# Metabolites detected in carbapenem-resistant hypervirulent Klebsiella pneumoniae ST218 KL57 cells by positive-mode LC-MS

Cell pellets were taken from overnight cultures and washed free of medium. The strains were a clinical carbapenem-resistant hypervirulent Klebsiella pneumoniae isolate (ST218, KL57) and two mutants from it that became resistant to lytic phages during treatment of infected mice. Metabolites were extracted with cold methanol–acetonitrile and identified by untargeted reversed-phase LC-MS in positive ion mode. The names are reported for all strains together.

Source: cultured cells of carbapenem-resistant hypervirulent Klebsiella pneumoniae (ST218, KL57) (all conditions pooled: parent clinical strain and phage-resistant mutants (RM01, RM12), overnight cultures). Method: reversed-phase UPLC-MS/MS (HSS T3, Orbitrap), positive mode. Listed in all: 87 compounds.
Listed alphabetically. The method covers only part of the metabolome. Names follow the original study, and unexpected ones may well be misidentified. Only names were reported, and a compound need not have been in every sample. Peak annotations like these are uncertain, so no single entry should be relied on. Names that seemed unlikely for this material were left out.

- 1,3-Diaminopropane
- 6-Hydroxymethyl-7,8-dihydropterin
- Adenine
- Ala-Val
- Arginine
- Asn-Leu
- Asn-Val
- Asp-Gln
- Asp-Ile
- Asp-Tyr
- Betaine
- Choline
- Cyclo(Ile-Pro)
- Cyclo(Leu-Pro)
- Dephospho-CoA
- gamma-Glu-Leu
- GDP-mannose
- Gln-Ile
- Gln-Met
- Gln-Val
- Glu-Val
- Glutamic acid
- Glutathione
- Gly-Ile
- Gly-Leu
- Gly-Phe
- Gly-Tyr
- Gly-Val
- Glycerophosphoglycerol
- GMP
- Hypoxanthine
- Ile-Ala
- Ile-Asn
- Ile-Glu
- Ile-Ile
- Ile-Val
- Isoleucine
- Leu-Arg
- Leu-Gln
- Leu-Gly
- Leu-Ser
- LPE 16:1
- LPG 16:0
- Lys-Ala
- Lys-Gly
- Lys-Ile
- Lys-Phe
- Lysine
- Met-Val
- Methionine
- N-Acetylputrescine
- NAD+
- Nicotinic acid
- Nicotinic acid adenine dinucleotide
- Ornithine
- Pantetheine
- Pantothenic acid
- PE 16:0_18:1
- Phe-Ile
- Phe-Thr
- Phe-Val
- Pro-Ile
- Pro-Val
- Proline
- Putrescine
- Pyridoxamine
- Riboflavin
- Ser-Ile
- Ser-Leu
- Ser-Met
- Ser-Phe
- Ser-Val
- Spermidine
- Thiamine
- Thr-Leu
- Thr-Val
- Thymine
- Tyr-Ala
- Tyr-Ile
- Tyr-Val
- Tyrosine
- UDP-N-acetylglucosamine
- Uracil
- Vaccenic acid
- Val-Leu
- Val-Val
- Xanthosine

Short dipeptides make up a large part of the list; they may come from protein turnover or from peptides taken up from the peptone-rich growth medium. Polyamines (putrescine, spermidine, 1,3-diaminopropane, N-acetylputrescine), the proline–ornithine–glutamate group and cofactors such as NAD+, riboflavin, thiamine and dephospho-CoA are also identified. These are library-matched identifications without amounts.